## Metabolites detected in mouse liver by negative-mode LC-MS after oxaliplatin and cordycepin treatment

Livers were taken from female BALB/c mice that received vehicle, the platinum chemotherapy drug oxaliplatin for three days, or oxaliplatin together with oral cordycepin. Oxaliplatin can cause fatty liver through disturbed lipid metabolism and oxidative stress. Cordycepin (3'-deoxyadenosine) is a nucleoside analogue from Cordyceps fungi with reported lipid-lowering and antioxidant effects. Liver extracts were profiled by untargeted reversed-phase LC-MS in negative ion mode, and the list names the compounds detected across all groups together.

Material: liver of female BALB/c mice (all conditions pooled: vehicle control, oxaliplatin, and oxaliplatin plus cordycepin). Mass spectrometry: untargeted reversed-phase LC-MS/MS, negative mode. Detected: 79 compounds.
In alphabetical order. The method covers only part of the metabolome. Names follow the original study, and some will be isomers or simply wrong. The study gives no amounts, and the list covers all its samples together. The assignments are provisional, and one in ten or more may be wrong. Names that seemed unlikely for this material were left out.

12,13-DiHOME; 2-Phosphoglyceric acid; 3'-Deoxyinosine; 3-Hydroxybutyric acid; 3-Ureidoisobutyric acid; ADP; Allantoin; alpha-Dimorphecolic acid; AMP; Citric acid; Deoxycholic acid; Deoxyguanosine; FA 20:3.
FA 22:5; FA 22:6; FAD; FMN; Gln-Pro; Glutaric acid; Gly-Asp; Gly-Ile; Gly-Lys; Glyceric acid; Glycerol 1-phosphate; Glycerophosphoinositol; Hexadecanedioic acid.
Homogentisic acid; Hypoxanthine; Ile-Asp; Ile-Val; IMP; Indolelactic acid; Indoxyl sulfate; Leu-Ala; Leu-Ile; LPE 15:0; LPE 16:1; LPE 18:0; LPE 18:1.
LPE 18:2; LPE 20:3; LPE 20:4; LPE 20:5; LPE 22:4; LPE 22:5; LPE 22:6; LPE P-18:0; Malic acid; Methylmalonic acid; N-Acetylalanine; N-Acetylaspartic acid; N-Acetylneuraminic acid.
NAD+; NADH; NADP+; Ophthalmic acid; Orotic acid; p-Cresol sulfate; PC 16:0_18:1; PE 16:0_18:2; PE 16:0_20:4; PE 16:0_22:6; PE 18:0_18:2; PE 18:0_20:4; PE 18:0_22:6.
PE 18:1_20:4; PE 18:1_22:6; PE P-16:0/20:4; Phosphatidylserine; Pro-Gln; Pro-Ile; Pyridoxal 5'-phosphate; Ribulose 5-phosphate; Succinic acid; Thymidine; UMP; Uric acid; Uridine.
Xanthosine.

The names cover central energy metabolism (citric, malic and succinic acid), nucleotides and redox cofactors (AMP, ADP, IMP, NAD+, NADH, NADP+, FAD, FMN), and many lysophosphatidylethanolamines and phosphatidylethanolamines rich in arachidonic and docosahexaenoic acid. 3'-Deoxyinosine is the deaminated product of cordycepin, so it most likely comes from the treated animals. Indoxyl sulfate and p-cresol sulfate are formed in the liver by sulfation of indole and p-cresol, which gut microbes produce and which reach the liver through the portal blood.